Pyropheophorbide a

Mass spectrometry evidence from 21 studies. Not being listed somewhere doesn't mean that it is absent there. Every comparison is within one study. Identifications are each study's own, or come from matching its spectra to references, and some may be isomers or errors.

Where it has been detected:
- feces (Homo sapiens): 6 studies
- feces (Mus musculus): 4 studies
- rumen fluid (Bos taurus): 2 studies
- rumen fluid (Ovis aries): 2 studies
- whole plant (Arabidopsis thaliana): 1 study
- rumen fluid (Bos grunniens): 1 study
- rectal contents (Bos taurus): 1 study
- feces (Capra hircus): 1 study
- cultured cells (Chlorella): 1 study
- cultured cells (Euglena gracilis): 1 study
- feces (Mus musculus with Saccharomyces boulardii): 1 study
- rumen contents (Ovis aries): 1 study
- cecal contents (Rattus norvegicus): 1 study
- rhizosphere soil (microbial community with Arachis hypogaea): 1 study

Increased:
- 80 µmol/L gadolinium (8 days) vs normal medium [Euglena gracilis cultured cells]: 5.2× (n=3)
- peanut-oilseed rape rotation vs peanut monoculture [rhizosphere soil of field-grown peanut (Arachis hypogaea) plants at flowering in a long-term cropping experiment]: 18× (n=7)